== BMP 38:3 ==

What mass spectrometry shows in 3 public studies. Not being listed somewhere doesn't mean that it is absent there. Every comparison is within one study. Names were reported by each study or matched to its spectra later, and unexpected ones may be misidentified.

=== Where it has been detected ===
* CHO-K1 cells (Cricetulus griseus); 1 study
* heart left ventricle (Homo sapiens); 1 study
* heart (Mus musculus); 1 study